## Small molecules in low-temperature pork sausage after 10 days at 20 °C versus freshly cooked (negative-mode LC-MS)

Sausages made from minced pork belly with salt, starch and sugar, stuffed into natural porcine casings and steamed to 74 °C without preservatives, were kept in air-permeable bags at 20 °C. Ten-day-old sausages, well into spoilage, are compared with freshly cooked ones. The study identified Bacillus velezensis as the dominant bacterium during later storage. Extracts were analysed by reversed-phase LC-MS/MS in negative ion mode.

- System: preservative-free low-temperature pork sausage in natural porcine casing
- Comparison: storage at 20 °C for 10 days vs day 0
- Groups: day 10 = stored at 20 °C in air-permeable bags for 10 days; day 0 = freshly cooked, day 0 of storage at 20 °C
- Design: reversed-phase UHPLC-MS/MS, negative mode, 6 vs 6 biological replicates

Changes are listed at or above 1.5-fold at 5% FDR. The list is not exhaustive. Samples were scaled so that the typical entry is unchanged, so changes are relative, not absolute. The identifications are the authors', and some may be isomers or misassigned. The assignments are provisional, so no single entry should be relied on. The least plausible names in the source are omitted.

Of 69 compounds compared, 26 were higher and 8 lower in “day 10” than in “day 0”.

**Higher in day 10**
- Lys-Leu; 91-fold
- Leu-Trp; 86-fold
- Tyr-Phe; 54-fold
- 6-Phosphogluconic acid; 34-fold
- Phe-Phe; 20-fold
- Leu-Leu; 15-fold
- Trp-Phe; 14-fold
- Val-Trp; 10-fold
- Leu-Val; 7.3-fold
- Tyr-Thr; 7-fold
- Lys-Val; 5.3-fold
- gamma-Glu-Leu; 4.9-fold
- Val-Val; 4.2-fold
- Leu-Gln; 3.6-fold
- Proline; 3.4-fold
- Hydrocinnamic acid; 3.1-fold
- Threonic acid; 2.7-fold
- Gly-Pro; 2.6-fold
- Xanthine; 2.4-fold
- LPA 18:2; 2.4-fold
- Thr-Asp; 2.2-fold
- Fructose; 2.1-fold
- Glycerol 3-phosphate; 2.1-fold
- Pentadecanoic acid; 2-fold
- Leu-Asn; 1.8-fold
- Val-Ser; 1.7-fold

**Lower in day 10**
- Caprylic acid; 4.7-fold
- Citric acid; 4.4-fold
- Pyrophosphate; 3.2-fold
- S-Adenosylhomocysteine; 3.2-fold
- Glutamic acid; 2.1-fold
- FA 22:2; 1.9-fold
- Xanthosine 5'-monophosphate; 1.8-fold
- Oleic acid; 1.5-fold

Dipeptides rise strongly, with Lys-Leu about 91-fold and Leu-Trp about 86-fold, along with more modest gains in proline and xanthine. Citric acid and caprylic acid fall more than 4-fold, and glutamic acid about 2-fold. Compound identities come from library matching in an untargeted survey. The six replicates per time point were drawn from five production batches, so they are not all independent.